**DGDG 18:2_18:2**

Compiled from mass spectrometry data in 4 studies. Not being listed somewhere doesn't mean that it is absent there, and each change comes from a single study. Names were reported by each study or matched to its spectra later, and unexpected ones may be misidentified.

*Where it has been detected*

- seed (Arabidopsis thaliana); 1 study
- root (Arabidopsis thaliana); 1 study
- phloem (Populus tremula); 1 study
- cambium (Populus tremula); 1 study
- expanding xylem (Populus tremula); 1 study
- mature xylem (Populus tremula); 1 study
- berry (Vitis vinifera); 1 study

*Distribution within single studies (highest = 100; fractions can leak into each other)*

- Populus tremula: expanding xylem 100, mature xylem 81, cambium 20, phloem 11

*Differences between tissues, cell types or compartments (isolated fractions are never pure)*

- expanding xylem vs cambium — Populus tremula — 5-fold higher (n=5)